## Metabolite changes in bloodstream-form Trypanosoma brucei after 5 h of the anti-trypanosomal compound OXPA

Cultured bloodstream-form Trypanosoma brucei brucei were treated for 5 hours with 0.85 µM OXPA, a 3-(oxazolo[4,5-b]pyridine-2-yl)anilide found in a phenotypic screen and optimized by medicinal chemistry. Cultures given the DMSO vehicle served as controls. The dose is five times the concentration that halves growth, but it is sub-lethal over this short exposure. The study sought clues to the compound's unknown mechanism of action.

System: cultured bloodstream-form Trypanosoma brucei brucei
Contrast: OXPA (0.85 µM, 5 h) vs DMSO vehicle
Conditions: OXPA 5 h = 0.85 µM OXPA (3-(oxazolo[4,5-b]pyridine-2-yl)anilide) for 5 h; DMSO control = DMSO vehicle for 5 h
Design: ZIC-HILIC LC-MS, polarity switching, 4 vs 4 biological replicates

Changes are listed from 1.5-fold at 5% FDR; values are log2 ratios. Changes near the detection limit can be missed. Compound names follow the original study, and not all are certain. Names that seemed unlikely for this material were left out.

Of 63 compounds tested, 2 were higher and 3 lower in “OXPA 5 h” than in “DMSO control”.

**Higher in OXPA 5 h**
UMP: +0.8; Riboflavin: +0.8.

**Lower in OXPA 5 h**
CAR 2:0: -1.2; 6-Phosphogluconic acid: -1.1; Carnitine: -1.0.

Carnitine and acetylcarnitine are both lower after treatment. The metabolite response to this brief sub-lethal exposure is small.